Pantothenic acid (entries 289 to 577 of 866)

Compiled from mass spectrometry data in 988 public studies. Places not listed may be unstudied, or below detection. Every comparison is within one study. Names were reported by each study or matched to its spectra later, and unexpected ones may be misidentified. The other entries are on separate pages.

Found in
• cerebrospinal fluid (Homo sapiens); 1 study
• monocytes (Homo sapiens); 1 study
• CD14+ monocytes (Homo sapiens); 1 study
• adipose tissue (Homo sapiens); 1 study
• skin fibroblasts (Homo sapiens); 1 study
• tear fluid (Homo sapiens); 1 study
• platelets (Homo sapiens); 1 study
• A549 cells (Homo sapiens with Alphainfluenzavirus influenzae); 1 study
• glioma cells (Homo sapiens); 1 study
• pluripotent stem cells (Homo sapiens); 1 study
• definitive endoderm (Homo sapiens); 1 study
• kidney (Homo sapiens); 1 study
• vitreous humor (Homo sapiens); 1 study
• biliary organoids (Homo sapiens); 1 study
• Hep3B cells (Homo sapiens); 1 study
• podocytes (Homo sapiens); 1 study
• SH-SY5Y cells (Homo sapiens); 1 study
• gastric cancer cell lines (Homo sapiens); 1 study
• AGS cells (Homo sapiens with Helicobacter pylori); 1 study
• AGS cells (Homo sapiens with Helicobacter pylori with Latilactobacillus sakei); 1 study
• corneal epithelial cells (Homo sapiens); 1 study
• corneal epithelial cells (Homo sapiens with Panax notoginseng); 1 study
• A2780/DDP cells (Homo sapiens); 1 study
• breast (Homo sapiens); 1 study
• bronchial epithelial lining fluid (Homo sapiens); 1 study
• nasal lavage fluid (Homo sapiens); 1 study
• sputum (Homo sapiens); 1 study
• Ramos cells (Homo sapiens); 1 study
• colorectal cancer organoids (Homo sapiens); 1 study
• B cells (Homo sapiens with Human gammaherpesvirus 4); 1 study
• PC-3M cells (Homo sapiens); 1 study
• Calu-3 cells (Homo sapiens); 1 study
• skin (Homo sapiens); 1 study
• patient-derived xenograft tumor (Homo sapiens with Mus musculus); 1 study
• breast tumor (Homo sapiens); 1 study
• meconium (Homo sapiens); 1 study
• leukocytes (Homo sapiens); 1 study
• blood plasma (Homo sapiens with Trypanosoma brucei); 1 study
• U-87 MG cells (Homo sapiens); 1 study
• U-373MG cells (Homo sapiens); 1 study
• MIA PaCa-2 cells (Homo sapiens); 1 study
• oropharynx (Homo sapiens); 1 study
• uterine fluid (Homo sapiens); 1 study
• SCC13 cells (Homo sapiens); 1 study
• semen (Homo sapiens); 1 study
• MCF-7 cells (Homo sapiens); 1 study
• HSC-3 cells (Homo sapiens); 1 study
• NCI-H295R cells (Homo sapiens); 1 study
• activated T cells (Homo sapiens); 1 study
• milk (Homo sapiens); 1 study
• skeletal muscle (Homo sapiens); 1 study
• pancreatic islets (Homo sapiens); 1 study
• Lu-139 xenograft tumor (Homo sapiens with Mus musculus); 1 study
• xenograft tumor (Homo sapiens with Mus musculus); 1 study
• glioblastoma xenograft (Homo sapiens with Mus musculus); 1 study
• umbilical vein endothelial cells (Homo sapiens); 1 study
• nasal mucus (Homo sapiens); 1 study
• neuroepithelial stem cells (Homo sapiens); 1 study
• H9 embryonic stem cells (Homo sapiens); 1 study
• Jurkat cells (Homo sapiens); 1 study
• MOLT-16 cells (Homo sapiens); 1 study
• regulatory T cells (Homo sapiens); 1 study
• ascending aorta (Homo sapiens); 1 study
• OVCAR-8 cells (Homo sapiens); 1 study
• 786-O cells (Homo sapiens); 1 study
• follicular fluid (Homo sapiens); 1 study
• in vitro-differentiated adipocytes (Homo sapiens); 1 study
• THP-1 cells (Homo sapiens); 1 study
• pancreas (Homo sapiens); 1 study
• Panc 10.05 cells (Homo sapiens); 1 study
• ISE6 cells (Ixodes scapularis); 1 study
• ISE6 cells (Ixodes scapularis with Anaplasma phagocytophilum); 1 study
• ISE6 cells (Ixodes scapularis with Borrelia burgdorferi); 1 study
• ISE6 cells (Ixodes scapularis with Rickettsia buchneri); 1 study
• leaf (Kandelia obovata); 1 study
• mycelium (Kitasatospora aureofaciens); 1 study
• leaf (Knautia arvensis); 1 study
• fine root (Knautia arvensis); 1 study
• cultured cells (Komagataella phaffii); 1 study
• fermented milk (Lactococcus lactis with Bos taurus); 1 study
• whey (Lactococcus lactis with Bos taurus); 1 study
• leaf (Lathyrus pratensis); 1 study
• fine root (Lathyrus pratensis); 1 study
• shoot (Lavandula angustifolia); 1 study
• promastigotes (Leishmania donovani); 1 study
• aerial parts (Limoniastrum monopetalum); 1 study
• hemolymph plasma (Litopenaeus vannamei with Vibrio parahaemolyticus); 1 study
• leaf (Lotus corniculatus); 1 study
• fine root (Lotus corniculatus); 1 study
• bud (Lycium barbarum); 1 study
• forewing (Lycorma delicatula); 1 study
• anterior insular cortex (Macaca fascicularis); 1 study
• parietal cortex (Macaca fascicularis); 1 study
• primary visual cortex (Macaca fascicularis); 1 study
• colon (Macaca fascicularis); 1 study
• hemolymph (Macrobrachium rosenbergii); 1 study
• flower bud (Malus domestica); 1 study
• feces (Manis javanica with Manis pentadactyla); 1 study
• leaf (Medicago sativa); 1 study
• seed (Medicago truncatula); 1 study
• leaf (Medicago x varia); 1 study
• fine root (Medicago x varia); 1 study
• cultured cells (Mesorhizobium metallidurans); 1 study
• cultured cells (Mesotaenium endlicherianum); 1 study
• cultured cells (Micromonas pusilla); 1 study
• intestinal contents (Micropterus salmoides); 1 study
• blood serum (Moschus berezovskii); 1 study
• glioblastoma (Mus musculus); 1 study
• chondrocytes (Mus musculus); 1 study
• duodenal contents (Mus musculus); 1 study
• jejunal contents (Mus musculus); 1 study
• ileal contents (Mus musculus); 1 study
• feces (Mus musculus with Romboutsia ilealis); 1 study
• enthesis interstitial fluid (Mus musculus); 1 study
• lung (Mus musculus with Aspergillus fumigatus); 1 study
• sperm (Mus musculus); 1 study
• skin (Mus musculus); 1 study
• blood (Mus musculus); 1 study
• dorsal skin (Mus musculus); 1 study
• feces (Mus musculus with Chlamydia muridarum); 1 study
• B16 cells (Mus musculus); 1 study
• C2C12 cells (Mus musculus); 1 study
• oral squamous cell carcinoma (Mus musculus); 1 study
• femur (Mus musculus); 1 study
• heart left ventricle (Mus musculus); 1 study
• group 2 innate lymphoid cells (Mus musculus); 1 study
• feces (Mus musculus with Rhizopus microsporus); 1 study
• hepatocellular carcinoma (Mus musculus); 1 study
• jejunum (Mus musculus); 1 study
• medial prefrontal cortex (Mus musculus); 1 study
• BV-2 cells (Mus musculus); 1 study
• frontal lobe (Mus musculus); 1 study
• feces (Mus musculus with Limosilactobacillus fermentum); 1 study
• 4T1 tumor (Mus musculus); 1 study
• KPC cells (Mus musculus); 1 study
• MSIE cells (Mus musculus); 1 study
• MC3T3-E1 cells (Mus musculus); 1 study
• intestine (Mus musculus); 1 study
• mammary epithelial organoids (Mus musculus); 1 study
• liver tumor (Mus musculus); 1 study
• colorectal tumor (Mus musculus); 1 study
• subcutaneous adipose tissue (Mus musculus); 1 study
• colonic contents (Mus musculus); 1 study
• gut contents (Mus musculus); 1 study
• intestinal contents (Mus musculus with Escherichia coli); 1 study
• NIH-3T3 cells (Mus musculus); 1 study
• small intestinal content (Mus musculus); 1 study
• lens (Mus musculus); 1 study
• lens fiber cells (Mus musculus); 1 study
• epididymal white adipose tissue (Mus musculus); 1 study
• visceral white adipose tissue (Mus musculus); 1 study
• forebrain (Mus musculus with Toxoplasma gondii); 1 study
• urine (Mus musculus); 1 study
• embryonic stem cells (Mus musculus); 1 study
• prostate (Mus musculus); 1 study
• fetal serum (Mus musculus); 1 study
• Th1 cells (Mus musculus); 1 study
• entorhinal cortex (Mus musculus); 1 study
• primary visual cortex (Mus musculus); 1 study
• induced renal tubular epithelial cells (Mus musculus); 1 study
• mIMCD-3 cells (Mus musculus); 1 study
• peritoneal macrophages (Mus musculus); 1 study
• hematopoietic stem cells (Mus musculus); 1 study
• macrophages (Mus musculus); 1 study
• striatum (Mus musculus); 1 study
• articular cartilage (Mus musculus); 1 study
• bone marrow stromal cells (Mus musculus); 1 study
• bone marrow monocytes (Mus musculus); 1 study
• cultured cells (Mycolicibacterium smegmatis); 1 study
• post-larva (Mytilus edulis); 1 study
• leaf (Nicotiana benthamiana); 1 study
• leaf (Nicotiana tabacum with Bacillus velezensis); 1 study
• leaf (Nicotiana tabacum with Enterobacter hormaechei); 1 study
• leaf (Nicotiana tabacum); 1 study
• root (Nicotiana tabacum); 1 study
• cultured cells (Nostoc sp.); 1 study
• head kidney monocytes/macrophages (Oreochromis niloticus); 1 study
• blood serum (Oreochromis niloticus); 1 study
• blood plasma (Oryctolagus cuniculus); 1 study
• longissimus dorsi muscle (Oryctolagus cuniculus); 1 study
• abdominal aorta (Oryctolagus cuniculus); 1 study
• developing grain (Oryza sativa); 1 study
• leaf (Oryza sativa); 1 study
• leaf sheath (Oryza sativa); 1 study
• leaf (Osmanthus fragrans); 1 study
• blood plasma (Ovis aries); 1 study
• colonic contents (Ovis aries); 1 study
• feces (Ovis aries); 1 study
• rumen contents (Ovis aries); 1 study
• milk (Ovis aries); 1 study
• root (Paeonia lactiflora); 1 study
• feces (Panthera tigris altaica); 1 study
• rhizome (Paris polyphylla); 1 study
• cultured cells (Pasteurella multocida); 1 study
• gill (Penaeus vannamei); 1 study
• mycelium (Penicillium italicum); 1 study
• root (Peucedanum praeruptorum); 1 study
• stem (Peucedanum praeruptorum); 1 study
• leaf (Peucedanum praeruptorum); 1 study
• flower (Peucedanum praeruptorum); 1 study
• fruit (Peucedanum praeruptorum); 1 study
• hemolymph (Plagiodera versicolora); 1 study
• fine root (Plantago lanceolata); 1 study
• fine root (Plantago media); 1 study
• herbal preparation (Polygala tenuifolia with Panax ginseng with Wolfiporia cocos with Acorus tatarinowii); 1 study
• cultured cells (Proteus mirabilis); 1 study
• leaf (Prunella vulgaris); 1 study
• fine root (Prunella vulgaris); 1 study
• stem (Prunus mume); 1 study
• stem (Prunus mume with Prunus persica); 1 study
• cultured cells (Prymnesium polylepis); 1 study
• cultured cells (Pseudomonas aeruginosa); 1 study
• cultured cells (Pseudomonas protegens); 1 study
• cultured cells (Pseudomonas umsongensis); 1 study
• leaf (Ranunculus acris); 1 study
• fine root (Ranunculus acris); 1 study
• cultured cells (Raphidocelis subcapitata); 1 study
• brain (Rattus norvegicus); 1 study
• colon (Rattus norvegicus); 1 study
• myocardium (Rattus norvegicus); 1 study
• trigeminal nucleus caudalis (Rattus norvegicus); 1 study
• left ventricle (Rattus norvegicus); 1 study
• INS-1 cells (Rattus norvegicus); 1 study
• hippocampus (Rattus norvegicus); 1 study
• CTX TNA2 cells (Rattus norvegicus); 1 study
• NRK-49F cells (Rattus norvegicus); 1 study
• feces (Rhinolophus ferrumequinum); 1 study
• callus (Rhododendron bailiense); 1 study
• cultured cells (Ruegeria pomeroyi); 1 study
• bark (Salix integra); 1 study
• bark (Salix miyabeana); 1 study
• flower (Salix songarica); 1 study
• leaf (Salix songarica); 1 study
• bark (Salix × jiangsuensis); 1 study
• gill (Scapharca subcrenata); 1 study
• shoot (Secale cereale); 1 study
• intestine (Seriola dumerili); 1 study
• liver (Silurus meridionalis); 1 study
• intestinal contents (Siniperca chuatsi); 1 study
• leaf (Solanum habrochaites); 1 study
• glandular trichome (Solanum habrochaites); 1 study
• root tip (Solanum lycopersicum); 1 study
• glandular trichome (Solanum lycopersicum); 1 study
• shoot (Solanum tuberosum); 1 study
• leaf (Solanum tuberosum with Phytophthora infestans); 1 study
• seed (Sorghum bicolor); 1 study
• root (Sorghum bicolor); 1 study
• whole plant (Spirodela polyrhiza); 1 study
• cultured cells (Streptococcus pneumoniae); 1 study
• cultured cells (Streptococcus pyogenes); 1 study
• cultured cells (Streptomyces ambofaciens); 1 study
• cultured cells (Streptomyces virginiae); 1 study
• embryo (Strongylocentrotus purpuratus); 1 study
• cervix (Sus scrofa); 1 study
• endometrium (Sus scrofa); 1 study
• colon contents (Sus scrofa); 1 study
• jejunum (Sus scrofa); 1 study
• placenta (Sus scrofa); 1 study
• liver (Sus scrofa); 1 study
• longissimus dorsi muscle (Sus scrofa); 1 study
• heart (Sus scrofa); 1 study
• ileum (Sus scrofa); 1 study
• jejunal contents (Sus scrofa); 1 study
• cultured cells (Synechococcus sp.); 1 study
• feces (Taeniopygia guttata); 1 study
• leaf (Taraxacum officinale); 1 study
• fine root (Taraxacum officinale); 1 study
• pupa (Telenomus remus); 1 study
• larva (Thitarodes xiaojinensis); 1 study
• larva (Thitarodes xiaojinensis with Ophiocordyceps sinensis); 1 study
• feces (Trachemys scripta elegans); 1 study
• fruiting body (Tremella fuciformis); 1 study
• cultured cells (Trichosporon asahii); 1 study
• leaf (Trisetum flavescens); 1 study
• fine root (Trisetum flavescens); 1 study
• anther (Triticum aestivum with Fusarium graminearum); 1 study
• leaf (Triticum aestivum); 1 study
• grain (Triticum aestivum); 1 study
• semen (Tursiops truncatus); 1 study
• seminal plasma (Tursiops truncatus); 1 study
• mycelium (Verticillium dahliae); 1 study
• leaf (Vicia cracca); 1 study
• fine root (Vicia cracca); 1 study
• seed (Vicia faba); 1 study
• flower (Vitex negundo); 1 study
• stem (Vitex negundo); 1 study
• leaf (Vitex negundo); 1 study
• wine (Vitis vinifera); 1 study
• cane (Vitis vinifera); 1 study